== PC 18:0_18:3 ==

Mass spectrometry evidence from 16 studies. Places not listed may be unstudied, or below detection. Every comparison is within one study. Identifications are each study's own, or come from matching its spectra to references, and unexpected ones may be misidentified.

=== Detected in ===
- blood plasma (Homo sapiens) — 2 studies
- blood serum (Homo sapiens) — 2 studies
- blood plasma (Mus musculus) — 2 studies
- root (Arabidopsis thaliana) — 1 study
- shoot (Arabidopsis thaliana) — 1 study
- blood serum (Bos taurus) — 1 study
- cultured cells (Candida albicans) — 1 study
- hepatopancreas (Eriocheir sinensis) — 1 study
- blood (Homo sapiens) — 1 study
- milk (Mus musculus) — 1 study
- liver (Mus musculus) — 1 study
- leaf (Nicotiana tabacum) — 1 study
- cecal contents (Rattus norvegicus) — 1 study
- berry (Vitis vinifera) — 1 study